CL 18:2_18:2_18:2_18:2

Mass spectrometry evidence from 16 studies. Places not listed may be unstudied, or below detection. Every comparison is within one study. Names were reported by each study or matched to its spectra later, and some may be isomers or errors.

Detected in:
- liver (Mus musculus) | 4 studies
- heart (Mus musculus) | 3 studies
- HCCLM3 cells (Homo sapiens) | 1 study
- colorectal tumor (Homo sapiens) | 1 study
- breast cancer xenograft (Homo sapiens with Mus musculus) | 1 study
- breast cancer xenograft (Homo sapiens with Mus musculus with Gallus gallus) | 1 study
- spleen B cells (Mus musculus) | 1 study
- inguinal white adipose tissue (Mus musculus) | 1 study
- colon (Mus musculus) | 1 study
- hepatocytes (Mus musculus) | 1 study
- brain (Mus musculus) | 1 study
- bone marrow adipose tissue (Sus scrofa) | 1 study
- epicardial adipose tissue (Sus scrofa) | 1 study
- intermuscular adipose tissue (Sus scrofa) | 1 study
- mammary adipose tissue (Sus scrofa) | 1 study
- pericardial adipose tissue (Sus scrofa) | 1 study
- perirenal adipose tissue (Sus scrofa) | 1 study
- spleen-associated adipose tissue (Sus scrofa) | 1 study

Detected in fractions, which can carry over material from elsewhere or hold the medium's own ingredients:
- flight muscle, mitochondria (Drosophila melanogaster) | 1 study

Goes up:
- chick CAM engraftment vs ex vivo slice culture, day 9 — human primary triple-negative breast cancer patient-derived xenograft tumour tissue — 2.5x (n=3)
- RIOK1 knockout vs control — human HCCLM3 hepatocellular carcinoma cells — 3.1x (n=5)

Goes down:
- pre-IBD (high-fat diet plus antibiotics) vs healthy control — colon tissue of mice — 1.6x (n=6)